## Amino acids in untreated human KGN granulosa-like cells measured by targeted GC-MS

KGN is a human cell line derived from a granulosa cell tumour of the ovary. It keeps many features of granulosa cells, including steroid-making enzymes such as aromatase, and is widely used to model granulosa cell biology in polycystic ovary syndrome research. Here whole cells grown in standard serum-containing medium were extracted and derivatized. A fixed panel of amino acids was quantified by GC-MS with selected reaction monitoring.

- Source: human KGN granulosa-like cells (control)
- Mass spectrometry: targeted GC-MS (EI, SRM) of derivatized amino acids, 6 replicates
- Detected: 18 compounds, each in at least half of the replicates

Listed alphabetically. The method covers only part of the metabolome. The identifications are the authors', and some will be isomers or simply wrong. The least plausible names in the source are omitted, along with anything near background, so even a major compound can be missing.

- Alanine
- Asparagine
- Aspartic acid
- Cysteine
- Glutamic acid
- Glutamine
- Glycine
- Isoleucine
- Leucine
- Lysine
- Methionine
- Phenylalanine
- Proline
- Serine
- Threonine
- Tryptophan
- Tyrosine
- Valine

This is a targeted panel of common amino acids, not an untargeted survey.